== LPC O-16:1 ==

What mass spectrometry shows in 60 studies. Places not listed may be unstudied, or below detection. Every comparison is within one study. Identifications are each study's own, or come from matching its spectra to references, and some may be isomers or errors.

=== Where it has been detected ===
• blood serum (Homo sapiens): 16 studies
• blood plasma (Homo sapiens): 10 studies
• blood serum (Mus musculus): 3 studies
• blood plasma (Mus musculus): 2 studies
• blood serum (Rattus norvegicus): 2 studies
• ovary (Canis lupus familiaris): 1 study
• epidermis (Epinephelus fuscoguttatus x Epinephelus lanceolatus): 1 study
• blood serum (Felis catus): 1 study
• myometrium (Homo sapiens): 1 study
• colorectal tumor (Homo sapiens): 1 study
• NCI-H460 cells (Homo sapiens): 1 study
• HEC-1-B cells (Homo sapiens): 1 study
• biliary organoids (Homo sapiens): 1 study
• blood plasma (Homo sapiens with Plasmodium falciparum): 1 study
• colorectum (Homo sapiens): 1 study
• follicular fluid (Homo sapiens): 1 study
• colon (Macaca fascicularis): 1 study
• hippocampus (Mus musculus): 1 study
• heart (Mus musculus): 1 study
• hepatocellular carcinoma (Mus musculus): 1 study
• skin wound (Mus musculus): 1 study
• spleen B cells (Mus musculus): 1 study
• subcutaneous adipose tissue (Mus musculus): 1 study
• brown adipose tissue (Mus musculus): 1 study
• feces (Mus musculus): 1 study
• ovary (Mytilus edulis): 1 study
• testis (Mytilus edulis): 1 study
• longissimus dorsi muscle (Oryctolagus cuniculus): 1 study
• abdominal aorta (Oryctolagus cuniculus): 1 study
• blood plasma (Sus scrofa): 1 study
• milk (Sus scrofa): 1 study
• semen (Tursiops truncatus): 1 study
• seminal plasma (Tursiops truncatus): 1 study

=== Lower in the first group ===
• serum of adult sepsis patients; carbapenem-susceptible K. pneumoniae sepsis vs culture-negative sepsis: 2.6x (n=15)
• serum of adult sepsis patients; carbapenem-resistant K. pneumoniae sepsis vs culture-negative sepsis: 2.5x (n=15)
• blood serum of men with prostate cancer; castration-resistant vs hormone-sensitive prostate cancer: 1.8x (n=6)
• blood serum of adults; end-stage renal disease vs healthy: 1.8x (n=68)